## Metabolite differences between flowers and leaves of Vitex negundo

Flowers and leaves were collected from the same field-grown Vitex negundo plants, allowing a paired comparison of reproductive and photosynthetic organs. Extracts in cold methanol/acetonitrile/water were analysed by reversed-phase LC-MS/MS in positive ion mode. Compound names are putative library matches without authentic standards.

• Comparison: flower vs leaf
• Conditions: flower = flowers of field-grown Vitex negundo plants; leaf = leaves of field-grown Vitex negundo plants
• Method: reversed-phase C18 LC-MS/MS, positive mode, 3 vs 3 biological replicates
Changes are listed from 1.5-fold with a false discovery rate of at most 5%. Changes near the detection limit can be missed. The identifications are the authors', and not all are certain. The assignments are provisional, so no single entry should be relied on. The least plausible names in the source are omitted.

Of 52 compounds compared, 15 were higher and 16 lower in “flower” than in “leaf”.

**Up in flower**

| Compound | Fold change | Replicates agreeing |
| --- | --- | --- |
| 10-O-p-Coumaroyl iridoid glucoside | 300× | 3/3 |
| Aspartic acid | 17× | 3/3 |
| 9,12,13-Trihydroxy-15-octadecenoic acid | 17× | 3/3 |
| Proline | 9.7× | 3/3 |
| 3-O-p-Coumaroylquinic acid | 8.4× | 3/3 |
| Astragalin | 8× | 3/3 |
| Ursolic acid | 4.4× | 3/3 |
| Oleanolic acid | 3.2× | 3/3 |
| 5'-Methylthioadenosine | 3.1× | 3/3 |
| LPE 16:0 | 3.1× | 3/3 |
| Glucose 6-phosphate | 2.3× | 3/3 |
| Isoleucine | 2.2× | 3/3 |
| Fructose | 2.1× | 3/3 |
| Betaine | 1.9× | 3/3 |
| Glycerophosphocholine | 1.8× | 3/3 |

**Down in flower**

| Name | Fold change | Replicates agreeing |
| --- | --- | --- |
| Lutein | 130× | 3/3 |
| Vitamin E | 46× | 3/3 |
| 6-Hydroxy-1-{[6-O-(4-hydroxybenzoyl)-beta-D-glucopyranosyl]oxy}-7-methylene-1,4a,5,6,7,7a-hexahydrocyclopenta[c]pyran-4-carboxylic acid | 40× | 3/3 |
| Luteolin 7-glucoside | 13× | 3/3 |
| Isoquercitrin | 9× | 3/3 |
| Nicotinamide | 8.2× | 3/3 |
| Loliolide | 7.6× | 3/3 |
| Adenosine | 4.7× | 3/3 |
| LPC 18:1 | 4.3× | 3/3 |
| Sucrose | 3.2× | 3/3 |
| Flavone C-dihexoside | 3× | 3/3 |
| 4',5,7-Trihydroxy-3,6-dimethoxyflavone | 2.8× | 3/3 |
| 12-Hydroxyjasmonic acid | 2.7× | 3/3 |
| Stigmasterol | 2.4× | 3/3 |
| Chrysoeriol | 2.1× | 3/3 |
| Quercetin | 1.9× | 3/3 |

Leaves carry much more lutein and tocopherol, as expected for photosynthetic tissue, plus a hydroxybenzoyl iridoid glucoside and flavonoid glycosides such as luteolin 7-glucoside and isoquercitrin. Flowers instead accumulate a p-coumaroyl iridoid glucoside, astragalin, free amino acids such as aspartic acid and proline, and a trihydroxy fatty acid oxylipin.